PC 20:4/P-18:0

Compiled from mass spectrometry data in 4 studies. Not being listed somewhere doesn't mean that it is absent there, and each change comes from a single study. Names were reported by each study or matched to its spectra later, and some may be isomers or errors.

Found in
- NCI-H2452 cells (Homo sapiens); 1 study
- blood serum (Homo sapiens); 1 study
- follicular fluid (Homo sapiens); 1 study
- blood serum (Rattus norvegicus); 1 study